Metabolites detected in ripe blackcurrant (Ribes nigrum cv. Narve Viking) berries grown under natural long days at 18 °C, negative-ion LC-MS

Potted, single-stemmed blackcurrant plants of cultivar Narve Viking were kept in a phytotron at a constant 18 °C under natural long summer days (about 18 h) for the last three weeks of berry ripening. Ripe berries were freeze-dried, extracted in acidified aqueous methanol and profiled by untargeted reversed-phase liquid chromatography with high-resolution mass spectrometry in negative ionisation mode.

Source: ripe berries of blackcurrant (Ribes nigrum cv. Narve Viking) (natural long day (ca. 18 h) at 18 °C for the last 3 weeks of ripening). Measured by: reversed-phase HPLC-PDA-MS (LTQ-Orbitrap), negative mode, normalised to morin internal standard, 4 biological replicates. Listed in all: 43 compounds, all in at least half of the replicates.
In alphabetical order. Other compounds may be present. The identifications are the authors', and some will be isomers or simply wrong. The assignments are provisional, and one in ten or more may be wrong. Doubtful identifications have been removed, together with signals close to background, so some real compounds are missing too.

1-O-Coumaroyl-beta-glucose
1-O-Coumaroylglucose
1-O-Feruloyl-beta-D-glucose
1-O-Galloylglucose
4-p-Coumaroylquinic acid
Abscisic acid
Caffeic acid
Caffeic acid glucoside
Caffeoylquinic acid
Catechin
Chlorogenic acid
Citramalic acid
Citric acid
Coumaric acid
Coumaroyl glucoside
Coumaroylglucose
Coumaroylquinic acid
Cyanidin coumaroyl glucoside
Delphinidin 3-glucoside
Dihydroxybenzoic acid
Epicatechin
Epigallocatechin
Feruloyl glucoside
Gallocatechin (tentative)
Gallocatechin-epicatechin
Gallocatechin-epigallocatechin
Hydroxybenzoic acid
Hydroxybenzoic acid glucoside
Hyperoside
Isorhamnetin 3-O-glucoside
Isorhamnetin glucoside
Kaempferol 3-O-rutinoside
Malic acid
Myricetin
Myricetin 3-glucoside
Myricetin 3-rutinoside
Myricetin galactoside
Neochlorogenic acid
Procyanidin B1
Quercetin malonylglucoside
Rutin
Succinic acid
Uridine

The compounds detected are typical of a phenolic-rich berry: flavan-3-ols and procyanidin dimers, glycosides of myricetin, quercetin, kaempferol and isorhamnetin, hydroxycinnamic acid esters of glucose and quinic acid, and the organic acids citric, malic and citramalic acid. Most names rest on accurate mass, with fragmentation or standards for only part of them, so positional isomers (for example the coumaroyl glucose esters and caffeoylquinic acids) may not be told apart reliably.